== Targeted metabolite panel of subcutaneous hepatocellular carcinoma tumours in mice (control group) ==

Hepatocellular carcinoma tumours were grown under the skin of mice and collected as whole tissue for a targeted, calibration-based UPLC-MS/MS panel of derivatized small metabolites, including amino acids, organic and fatty acids, sugars, acylcarnitines and bile acids. These are the control tumours from a study of paraoxonase-1 (PON1), a liver-specific enzyme that the authors propose limits lactic acid production by promoting VHL-mediated degradation of HIF-1α, and thereby reduces regulatory T cell immunosuppression in the tumour.

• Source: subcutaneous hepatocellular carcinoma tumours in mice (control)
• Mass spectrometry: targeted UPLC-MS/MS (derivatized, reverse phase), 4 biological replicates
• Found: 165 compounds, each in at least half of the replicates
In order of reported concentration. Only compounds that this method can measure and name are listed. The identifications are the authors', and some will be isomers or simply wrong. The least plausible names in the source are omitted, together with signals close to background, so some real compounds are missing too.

Rank	Name
1	Creatine
2	Lactic acid
3	Glycine
4	Alanine
5	Pyroglutamic acid
6	Serine
7	Proline
8	Lysine
9	Fructose 6-phosphate
10	Glucose 6-phosphate
11	Leucine
12	Glutamine
13	Aspartic acid
14	Threonine
15	Valine
16	Glutamic acid
17	Asparagine
18	Acetic acid
19	Ornithine
20	Adrenic acid
21	Phenylalanine
22	Tyrosine
23	Histidine
24	Oleic acid
25	Methionine
26	Carnitine
27	Isoleucine
28	Malic acid
29	Linoleic acid
30	Arginine
31	Fumaric acid
32	Galactonic acid
33	Palmitoleic acid
34	CAR 2:0
35	N-Acetylserine
36	Tryptophan
37	3-Hydroxybutyric acid
38	beta-Alanine
39	Arachidonic acid
40	5-Aminolevulinic acid
41	Xylose
42	Citrulline
43	N-Acetylneuraminic acid
44	Docosahexaenoic acid
45	AMP
46	alpha-Aminobutyric acid
47	4-Hydroxyproline
48	Homoserine
49	Kynurenine
50	2-Aminoadipic acid
51	Itaconic acid
52	Maltose or Lactose
53	Acetylglycine
54	N-Acetylglucosamine
55	Sarcosine
56	Propionic acid
57	GABA
58	Glycolic acid
59	gamma-Glu-Ala
60	Docosapentaenoic acid
61	Maltotriose
62	CAR 3:0;DC
63	alpha-Linolenic acid
64	Hydroxypropionic acid
65	Pipecolic acid
66	Myristic acid
67	Threonic acid
68	Butyric acid
69	CAR 16:0
70	Erythronic acid
71	2-Hydroxybutyric acid
72	Fructose
73	Caproic acid
74	Gly-Pro
75	Isobutyric acid
76	Ribulose
77	Xylulose
78	Isovaleric acid
79	2-Hydroxy-3-methylbutyric acid
80	FA 14:1
81	1-Methylhistidine
82	FA 17:1
83	EPA
84	Glutaconic acid
85	2-Hydroxyglutaric acid
86	N-Acetylaspartic acid
87	Lauric acid
88	CAR 18:1
89	CAR 3:0
90	Dimethylglycine
91	FA 22:5
92	Anserine
93	Oxalic acid
94	Caprylic acid
95	Gly-Leu
96	Pentadecanoic acid
97	Capric acid
98	3-Nitrotyrosine
99	gamma-Linolenic acid
100	Hydroxyphenyllactic acid
101	N-Acetylhistidine
102	S-Adenosylhomocysteine
103	N-Acetylglutamine
104	Nicotinic acid
105	2-Methylbutyric acid
106	Succinic acid
107	CAR 18:0
108	Glutaric acid
109	2-Methylvaleric acid
110	CAR 5:0;OH
111	Methylmalonylcarnitine
112	Glyceric acid
113	2-Hydroxyisobutyric acid
114	Azelaic acid
115	Valeric acid
116	S-Methylcysteine
117	Myristoleic acid
118	CAR 5:0
119	CAR 14:0
120	Methylsuccinic acid
121	Isocaproic acid
122	CAR 4:0
123	Glucaric acid
124	Hippuric acid
125	Homovanillic acid
126	CAR 18:2
127	4-Hydroxyphenylacetic acid
128	Malonic acid
129	4-Hydroxybenzoic acid
130	Indolelactic acid
131	Chenodeoxycholic acid
132	FA 12:1
133	Suberic acid
134	Fucose
135	Imidazolepropionic acid
136	FA 15:1
137	CAR 6:0
138	N-Acetyltyrosine
139	Phenyllactic acid
140	FA 13:0
141	12-Ketolithocholic acid
142	Adipic acid
143	Pimelic acid
144	Indole-3-propionic acid
145	Taurocholic acid
146	2-Furoic acid
147	Hydrocinnamic acid
148	Sebacic acid
149	CAR 12:0
150	Undecanoic acid
151	Indole-3-carboxaldehyde
152	Cholic acid
153	Glutarylcarnitine
154	4-Hydroxycinnamic acid
155	beta-Muricholic acid
156	Isoallolithocholic acid
157	CAR 10:0
158	CAR 8:0
159	Indole-3-acetic acid
160	2-Hydroxyphenylacetic acid
161	Lithocholic acid
162	Isolithocholic acid
163	7-Dehydrocholic acid
164	Glycochenodeoxycholic acid
165	Glycoursodeoxycholic acid

Creatine and lactic acid lead the list, followed by small amino acids such as glycine, alanine and serine, and the glycolytic intermediates fructose 6-phosphate and glucose 6-phosphate also rank near the top. Subcutaneous tumours include host stroma, immune cells and blood, so part of the signal comes from non-tumour cells.